Plasma lipids and metabolites during acute non-severe COVID-19 (positive-mode LC-MS)

Plasma from hospitalised adults with non-severe COVID-19, while still SARS-CoV-2 positive, was heat-inactivated, extracted with methanol–acetonitrile and analysed by reverse-phase LC-MS in positive ion mode. This mode favours choline-containing lipids, ceramides, acylcarnitines and nitrogenous metabolites.

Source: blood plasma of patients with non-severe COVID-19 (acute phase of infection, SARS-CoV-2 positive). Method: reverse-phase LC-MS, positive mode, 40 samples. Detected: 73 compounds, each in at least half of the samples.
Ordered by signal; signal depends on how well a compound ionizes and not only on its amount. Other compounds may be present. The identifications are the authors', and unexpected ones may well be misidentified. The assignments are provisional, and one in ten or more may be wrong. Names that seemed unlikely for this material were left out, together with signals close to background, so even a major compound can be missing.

LPC 18:1
LPC 18:2
SM 18:1;O2/16:0
LPC 20:4
LPC 22:6
LPC 16:1
LPC 20:3
Bilirubin
LPE 22:6
Carnitine
LPC 14:0
LPC 18:3
LPC 20:5
4-Hydroxyproline
LPC O-18:1
LPC 20:1
LPC 22:5
CAR 18:1
Glucose
CAR 2:0
MG 16:0
LPE P-18:0
Cer 18:0;O2/22:0
LPC 22:4
CAR 10:0
CAR 16:0
Hypoxanthine
Cer 18:1;O2/20:0
Sphingosine
12,13-EpOME
Glycocholic acid
CAR 8:0
Cortisol
CAR 14:1
Cer 18:1;O2/16:0
Cer 18:1;O2/22:0
DG 16:0_18:2
CAR 18:0
CAR 4:0
CAR 3:0
LPC 20:2
MG 18:0
5-Hydroxyindoleacetic acid
Arginine
24S-Hydroxycholesterol
Aspartic acid
Pyroglutamic acid
CAR 6:0
MG 18:2
Ergothioneine
CAR 14:0
Pipecolic acid
Xanthine
MG 18:1
Glu-Phe
Phenylacetylglutamine
EPA
CAR 5:0
2-Hydroxyadipic acid
Cystine
Proline
Glycoursodeoxycholic acid | detected in 34 of 40
Dimethylarginine
2-Methylcitric acid
Paraxanthine | detected in 28 of 40
Indolelactic acid
Nicotinamide
15(S)-HETE
Pantothenic acid
Citric acid
Indole-3-propionic acid | detected in 36 of 40
Caffeine | detected in 38 of 40
Cotinine | detected in 31 of 40

Lysophosphatidylcholines and sphingomyelin SM 18:1;O2/16:0 lead the list, with bilirubin also prominent. A series of acylcarnitines from CAR 2:0 to CAR 18:1 is detected alongside free carnitine. Dietary and lifestyle markers such as caffeine, paraxanthine and cotinine appear at low intensity.